# Metabolites in the liver of southern catfish fed a fish-meal basal diet (negative-mode LC-MS)

Juvenile southern catfish (Silurus meridionalis), a carnivorous freshwater species farmed in China, were raised for 56 days on a basal diet with 35% fish meal. Soybean, chicken and corn gluten meals were additional protein sources. Their livers were extracted with methanol and water and profiled by untargeted reverse-phase LC-MS in negative ion mode. This fish-meal diet served as the control in a trial of replacing fish meal with the torula yeast Candida utilis.

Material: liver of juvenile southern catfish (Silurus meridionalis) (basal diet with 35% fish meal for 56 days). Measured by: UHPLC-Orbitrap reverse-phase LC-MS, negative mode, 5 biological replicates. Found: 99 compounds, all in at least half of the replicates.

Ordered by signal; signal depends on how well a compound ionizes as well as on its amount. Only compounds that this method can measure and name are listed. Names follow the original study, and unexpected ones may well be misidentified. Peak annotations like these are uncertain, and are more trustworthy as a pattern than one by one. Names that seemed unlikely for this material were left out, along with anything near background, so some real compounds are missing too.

| Rank | Compound |
| --- | --- |
| 1 | LPE 20:4 |
| 2 | Docosahexaenoic acid |
| 3 | LPE 16:0 |
| 4 | Docosapentaenoic acid |
| 5 | Arachidonic acid |
| 6 | LPE 18:0 |
| 7 | Inosine |
| 8 | LPE 18:1 |
| 9 | LPC 20:5 |
| 10 | PC 16:0_20:4 |
| 11 | PC 16:0_18:2 |
| 12 | PC 16:0_22:6 |
| 13 | LPC 16:0 |
| 14 | LPC 18:3 |
| 15 | PC 16:0_20:3 |
| 16 | LPE 22:6 |
| 17 | LPE 22:5 |
| 18 | LPC 20:4 |
| 19 | LPE 20:5 |
| 20 | LPC 22:6 |
| 21 | IMP |
| 22 | Glycerol 3-phosphate |
| 23 | LPC 18:1 |
| 24 | PC 16:0_16:1 |
| 25 | Malic acid |
| 26 | LPE 18:2 |
| 27 | Sedoheptulose 7-phosphate |
| 28 | LPC 18:2 |
| 29 | LPC 20:3 |
| 30 | PC 16:0_22:5 |
| 31 | Dihomo-gamma-linolenic acid |
| 32 | Glutamic acid |
| 33 | N-Acetylneuraminic acid |
| 34 | LPC 22:5 |
| 35 | LPC 16:1 |
| 36 | Glucose |
| 37 | PE 36:4 |
| 38 | SM 18:1;O2/16:0 |
| 39 | Hypoxanthine |
| 40 | Ribose 1-phosphate |
| 41 | PC 18:1_22:6 |
| 42 | Aspartic acid |
| 43 | FA 22:4 |
| 44 | Glutathione disulfide |
| 45 | PI 38:5 |
| 46 | LPE 16:1 |
| 47 | PE 36:5 |
| 48 | PE 38:6 |
| 49 | Tyrosine |
| 50 | Serine |
| 51 | Pantothenic acid |
| 52 | 6-Phosphogluconic acid |
| 53 | FAD |
| 54 | Ile-Glu |
| 55 | UDP-N-acetylgalactosamine |
| 56 | Tryptophan |
| 57 | Cholic acid |
| 58 | 9,10-DiHOME |
| 59 | Fumaric acid |
| 60 | Phenylalanine |
| 61 | 3-Phosphoglyceric acid |
| 62 | Histidine |
| 63 | Glutamine |
| 64 | GMP |
| 65 | Isocitric acid |
| 66 | UDP-galactose |
| 67 | UDP-glucose |
| 68 | dTMP |
| 69 | Glyceric acid |
| 70 | 2-Hydroxy-3-methylbutyric acid |
| 71 | 13-HODE |
| 72 | FMN |
| 73 | Citric acid |
| 74 | Cortisol |
| 75 | gamma-Glu-Tyr |
| 76 | Xanthosine |
| 77 | Threonine |
| 78 | Riboflavin |
| 79 | Succinic acid |
| 80 | ADP |
| 81 | Phosphoethanolamine |
| 82 | CDP-ethanolamine |
| 83 | dAMP |
| 84 | GDP-mannose |
| 85 | Phosphoenolpyruvic acid |
| 86 | N-Acetylalanine |
| 87 | 4'-Phosphopantothenic acid |
| 88 | Ketoleucine |
| 89 | Met-Glu |
| 90 | dCMP |
| 91 | NAD+ |
| 92 | Asp-Phe |
| 93 | Glu-Glu |
| 94 | Pro-Ile |
| 95 | Leu-Glu |
| 96 | Pantetheine |
| 97 | 5'-Methylthioadenosine |
| 98 | Pro-Phe |
| 99 | Deoxyuridine |

Lysophosphatidylethanolamines and lysophosphatidylcholines, many with polyunsaturated chains, lead the list along with free docosahexaenoic, docosapentaenoic and arachidonic acids. Purine-related compounds (inosine, IMP, hypoxanthine) and central-carbon intermediates such as glycerol 3-phosphate, malate and sedoheptulose 7-phosphate also rank high. Ranks reflect ionization efficiency as well as amount, and liver tissue includes some blood.